## PS 36:3

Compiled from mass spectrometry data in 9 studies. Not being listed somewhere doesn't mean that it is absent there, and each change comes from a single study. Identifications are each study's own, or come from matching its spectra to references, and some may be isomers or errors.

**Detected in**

- CHO-K1 cells (Cricetulus griseus)  1 study
- foreskin fibroblasts (Homo sapiens)  1 study
- heart left ventricle (Homo sapiens)  1 study
- esophageal squamous cell carcinoma cells (Homo sapiens)  1 study
- OVCAR-8 cells (Homo sapiens)  1 study
- heart (Mus musculus)  1 study
- cerebral cortex (Mus musculus)  1 study
- testis (Mytilus edulis)  1 study
- cultured cells (Schizosaccharomyces pombe)  1 study

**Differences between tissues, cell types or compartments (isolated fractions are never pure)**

- Mytilus edulis; ovary vs testis: 5.7× lower (n=43)